# Metabolites in feces of mice from a type 2 diabetes and glibenclamide–probiotic study (LC-MS positive mode)

This sample is mouse feces from a type 2 diabetes study, profiled by untargeted reverse-phase LC-MS/MS in positive ion mode. The pooled animals were healthy controls, diabetic mice, and diabetic mice treated with glibenclamide, the probiotic Bifidobacterium animalis B960, or both. Glibenclamide is a sulfonylurea that stimulates insulin secretion from pancreatic beta cells and is cleared largely through hepatic hydroxylation.

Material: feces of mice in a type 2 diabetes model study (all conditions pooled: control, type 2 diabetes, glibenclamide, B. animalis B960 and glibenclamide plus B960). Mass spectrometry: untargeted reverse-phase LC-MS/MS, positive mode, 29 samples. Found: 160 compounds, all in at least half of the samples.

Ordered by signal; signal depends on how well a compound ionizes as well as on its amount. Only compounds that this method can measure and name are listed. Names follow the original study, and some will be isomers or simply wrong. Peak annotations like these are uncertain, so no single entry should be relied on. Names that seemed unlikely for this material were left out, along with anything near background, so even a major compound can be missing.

Leucine
Phytosphingosine
Betaine
12-Ketolithocholic acid
Phenylalanine
Choline
3-Hydroxyglibenclamide
Val-Pro
LPC 16:0
LPC 18:0
beta-Hyodeoxycholic acid
Proline
Maltose
Ile-Pro
Methionine
Leu-Val
Stachydrine
Tryptophan
LPC 18:1
Cer 18:1;O2/16:0
Phe-Pro
Sphinganine
Creatinine
CAR 18:0
Fructose
CAR 18:1
CAR 16:0
N-Acetyllysine
N1-Methyl-2-pyridone-5-carboxamide
Pyroglutamic acid
Ile-Leu
Palmitoylethanolamide
Stercobilin
7-Methylguanine
Nicotinamide
Cer 18:1;O2/18:0
Creatine
CAR 18:2
Pro-Tyr
Maltotriose
N-Acetylornithine
Urocanic acid
LPC 18:2
Cyclo(Leu-Pro)
FA 22:5
Pyridoxine
FA 20:3
Indole-3-carboxaldehyde
FA 22:6
Leu-Pro
N-Acetylarginine
Lysine
Citrulline
MG 14:0
LPE 16:0
Pro-Val
Carnitine
Ala-Pro
Leu-Thr
CAR 16:1
LPC 17:0
Ala-Leu
Gly-Leu
Thr-Leu
Indole
Ser-Leu
Leu-Phe
PC 18:1_18:1
Thiamine
Soyasapogenol B
Tyr-Leu
Pro-Trp
Met-Pro
Xylose
LPC 20:4
5'-Methylthioadenosine
5-Aminopentanamide
Ile-Gln
Glu-Leu
Dimethylglycine
1,5-Anhydroglucitol
Deoxyadenosine
Kynurenic acid
Riboflavin
PC 18:0_20:4
Leu-Trp
Phe-Arg
5-Hydroxytryptophan
4-Acetamidobutanoic acid
Glycerophosphocholine
LPC 16:1
Bilirubin
Arg-Trp
LPC 14:0
Asparagine
Arginine
N6,N6,N6-Trimethyllysine
Histidine
FA 22:4
Pro-Arg
LPE 20:4
Spermidine
Ile-Asn
LPC 15:0
5-Hydroxyindoleacetic acid
Met-Val
3-Hydroxy-3-methylglutaric acid
Glutaric acid
Glutamine
CAR 12:0
Taurocholic acid
Pro-Asn
Gly-Val
Biliverdin
Val-Gln
MG 18:1
His-Leu
LPE 18:2
Trp-Val
Tyr-Gly
Asn-Tyr
Maltotetraose
Ser-Pro
Tyr-Gln
CAR 6:0
Guanidoacetic acid
LPC 22:6
Leu-Lys
Fructose 6-phosphate
Methionine sulfoxide
Lys-Leu
4-Guanidinobutanoic acid
Tyr-Tyr
1-Methylxanthine
Glycerophosphoinositol
gamma-Glu-Val
Pro-Lys
Muramic acid
Val-Lys
1-Methyladenosine
Gly-Thr
MG 16:1
gamma-Glu-Gln
Thr-Tyr
Diaminopimelic acid
Ethylmalonic acid
Lys-Ile
Val-Glu
Phe-Phe
Asp-Tyr
Gln-Gly
Ala-His
SM 18:1;O2/24:1
3-Hydroxybutyric acid
1-Methyluric acid
3,4-Dihydroxyphenylacetic acid
Gln-Thr
Homoarginine
Phe-Met
gamma-Glu-Ala

Free amino acids such as leucine and phenylalanine rank near the top, together with many short peptides, consistent with protein digestion in the gut. 3-Hydroxyglibenclamide is a hepatic metabolite of the drug and comes only from the glibenclamide-dosed animals. Stercobilin, the bacterial breakdown product of bilirubin, is present, and soyasapogenol B and stachydrine most likely come from the plant-based chow.